# Acetyl-CoA

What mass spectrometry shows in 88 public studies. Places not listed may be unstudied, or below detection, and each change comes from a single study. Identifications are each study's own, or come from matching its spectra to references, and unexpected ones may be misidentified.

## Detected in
- cultured cells (Staphylococcus aureus): 5 studies
- liver (Mus musculus): 4 studies
- cultured cells (Schizosaccharomyces pombe): 4 studies
- cultured cells (Escherichia coli): 3 studies
- A549 cells (Homo sapiens): 2 studies
- HepG2 cells (Homo sapiens): 2 studies
- THP-1 cells (Homo sapiens): 2 studies
- MDA-MB-231 cells (Homo sapiens): 2 studies
- bone marrow-derived dendritic cells (Mus musculus): 2 studies
- bone marrow-derived macrophages (Mus musculus): 2 studies
- brain (Mus musculus): 2 studies
- liver (Rattus norvegicus): 2 studies
- cultured cells (Salmonella enterica): 2 studies
- cultured cells (Aeromonas veronii): 1 study
- cultured cells (Bacillus siamensis): 1 study
- L4/young adult (Caenorhabditis elegans): 1 study
- young adult (Caenorhabditis elegans): 1 study
- cultured cells (Candida albicans): 1 study
- cultured cells (Candida glabrata): 1 study
- cultured cells (Chlorella): 1 study
- cultured cells (Comamonas testosteroni): 1 study
- whole body (Drosophila melanogaster): 1 study
- cultured cells (Euglena gracilis): 1 study
- trophozoites (Giardia duodenalis): 1 study
- trophozoites (Giardia duodenalis with Giardia lamblia virus): 1 study
- HEK293 cells (Homo sapiens): 1 study
- H1792 cells (Homo sapiens): 1 study
- U2OS cells (Homo sapiens): 1 study
- A549 cells (Homo sapiens with Alphainfluenzavirus influenzae): 1 study
- pluripotent stem cells (Homo sapiens): 1 study
- definitive endoderm (Homo sapiens): 1 study
- podocytes (Homo sapiens): 1 study
- SH-SY5Y cells (Homo sapiens): 1 study
- H1975 cells (Homo sapiens): 1 study
- Ramos cells (Homo sapiens): 1 study
- PC-3M cells (Homo sapiens): 1 study
- ciPTEC cells (Homo sapiens): 1 study
- patient-derived xenograft tumor (Homo sapiens with Mus musculus): 1 study
- embryonic stem cells (Homo sapiens): 1 study
- SCC13 cells (Homo sapiens): 1 study
- ciPTEC-14.4 cells (Homo sapiens): 1 study
- glioblastoma xenograft (Homo sapiens with Mus musculus): 1 study
- ascending aorta (Homo sapiens): 1 study
- 786-O cells (Homo sapiens): 1 study
- cultured cells (Klebsiella pneumoniae): 1 study
- cultured cells (Komagataella phaffii): 1 study
- proximal tubular epithelial cells (Mus musculus): 1 study
- J2 macrophages (Mus musculus): 1 study
- J2 macrophages (Mus musculus with Cowpox virus): 1 study
- heart ventricle (Mus musculus): 1 study
- prostate (Mus musculus): 1 study
- cerebral cortex (Mus musculus): 1 study
- quadriceps muscle (Mus musculus): 1 study
- entorhinal cortex (Mus musculus): 1 study
- primary visual cortex (Mus musculus): 1 study
- embryonic fibroblasts (Mus musculus): 1 study
- RAW264.7 cells (Mus musculus): 1 study
- striatum (Mus musculus): 1 study
- heart (Mus musculus): 1 study
- cultured cells (Mycobacterium tuberculosis): 1 study
- cultured cells (Pasteurella multocida): 1 study
- cultured cells (Prochlorococcus marinus): 1 study
- cultured cells (Pseudomonas aeruginosa): 1 study
- cultured cells (Pseudomonas umsongensis): 1 study
- INS-1 cells (Rattus norvegicus): 1 study
- NRK-49F cells (Rattus norvegicus): 1 study
- cultured cells (Saccharomyces cerevisiae): 1 study
- leaf (Solanum habrochaites): 1 study
- glandular trichome (Solanum habrochaites): 1 study
- leaf (Solanum lycopersicum): 1 study
- glandular trichome (Solanum lycopersicum): 1 study
- biofilm (Staphylococcus aureus): 1 study
- cultured cells (Streptococcus pneumoniae): 1 study
- heart (Sus scrofa): 1 study
- cultured cells (Synechococcus sp.): 1 study
- hindgut (microbial community with Bombus terrestris): 1 study

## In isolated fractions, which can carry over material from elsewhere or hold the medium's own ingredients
- cultured cells, extracellular vesicles (Alicyclobacillus acidoterrestris): 1 study
- SNU-368 cells, cytosol (Homo sapiens): 1 study

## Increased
- human ciPTEC-14.4 conditionally immortalized proximal tubule epithelial cells; serum-free medium (24 h) vs serum-containing medium: 3.2x (n=6)
- cells of Pseudomonas umsongensis strain CR14; pvdA deletion vs wild type, both grown with 2.0 mg/L cadmium: 2.3x (n=6)
- Euglena gracilis cultured cells; 80 µmol/L gadolinium (8 days) vs normal medium: 3.3x (n=3)
- enterotoxigenic Escherichia coli (ETEC) cells grown 18 h in LB medium; phage-resistant mutant WRP vs wild type: 2.6x (n=6)
- Candida glabrata cells cultured in DMEM for 3 h; ASN2 deletion vs wild type: 5.1x (n=6)
- cells of Klebsiella pneumoniae clinical isolate KPC2; pooled human serum (2 h) vs RPMI 1640 medium, strain KPC2: 1.5x (n=6)
- cells of Streptococcus pneumoniae blood isolate 4559 (serotype 14); RPMI + galactose vs RPMI + glucose: 1.9x (n=6)
- Streptococcus pneumoniae D39 cells grown in chemically defined medium; spxB mutant vs wild type: 19x (n=6)
- hearts of 15-week-old male FVB mice; ERRα knockout vs wild type: 2.3x (n=8)
- hearts of 15-week-old male FVB mice; ErbB2 knock-in plus ERRα knockout vs wild type: 4.4x (n=8)
- hearts of 15-week-old male FVB mice; ErbB2 knock-in plus ERRα knockout vs ErbB2 knock-in alone: 1.9x (n=8)
- cytosolic fraction of human SNU-368 hepatocellular carcinoma cells; TFAM knockdown vs control: 2.6x (n=6)

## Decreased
- LPS-stimulated bone marrow-derived dendritic cells of mice; creatine supplementation vs none, both LPS-stimulated in dialyzed-serum medium: 1.6x (n=3)
- Mycobacterium tuberculosis mc2 6206 (avirulent H37Rv ΔpanCD ΔleuCD) cells grown in 7H9 medium; isoniazid-resistant katG mutant vs drug-susceptible parent: 2x (n=6)
- Candida glabrata cells cultured in DMEM for 3 h; 1 mM L-asparagine vs unsupplemented, both ASN2 deletion: 3x (n=6)
- Schizosaccharomyces pombe 972 h- cells grown in EMM2 minimal medium; 0% glucose (fasting) vs 2% glucose: 31x (n=3)
- Schizosaccharomyces pombe 972 h- cells grown in EMM2 minimal medium; 0.02% glucose (starvation) vs 2% glucose: 34x (n=3)
- Schizosaccharomyces pombe 972 h- cells grown in EMM2 minimal medium; 0.08% glucose vs 2% glucose: 14x (n=3)
- Schizosaccharomyces pombe 972 h- cells grown in EMM2 minimal medium; 0.1% glucose vs 2% glucose: 4.3x (n=3)
- Schizosaccharomyces pombe 972 h- cells grown in EMM2 minimal medium; 0.2% glucose vs 2% glucose: 2.5x (n=3)
- Escherichia coli K-12 cells grown in shake flasks; succinate vs glucose as carbon source: 3x (n=3)
- Escherichia coli K-12 cells grown in shake flasks; stationary phase (1 d) vs exponential phase, on glucose: 50x (n=3)
- Escherichia coli K-12 cells grown in shake flasks; stationary phase (3 d) vs exponential phase, on glucose: 22x (n=3)
- Staphylococcus aureus RN4220 cells grown 5 h in basic medium; adapted citZ mutant vs initial transformant, both carrying pD4-19: 6.3x (n=3)
- wild-type Schizosaccharomyces pombe 972 h- cells grown in EMM2 medium; 15 min nitrogen starvation vs before starvation: 5.5x (n=3)
- wild-type Schizosaccharomyces pombe 972 h- cells grown in EMM2 medium; 30 min nitrogen starvation vs before starvation: 3.7x (n=3)
- Salmonella enterica serovar Typhimurium CICC21484 cells grown in LB to exponential phase; sarafloxacin-resistant vs susceptible strain evolved from the same parent: 1.7x (n=6)
- heart ventricle tissue of mice; high-fat diet vs chow, ob/ob at 10 months: 3.8x (n=10)
- liver of young male C57BL/6J mice; 2-h nighttime restricted feeding vs ad libitum regular diet: 1.6x (n=5)
- mitochondria isolated from human SNU-368 hepatocellular carcinoma cells; TFAM knockdown vs control: 7.3x (n=6)
- bodies (thorax and abdomen) of adult male Drosophila melanogaster (w1118CS); high sugar diet (7 days) vs control diet, both refed with glucose: 2.8x (n=5)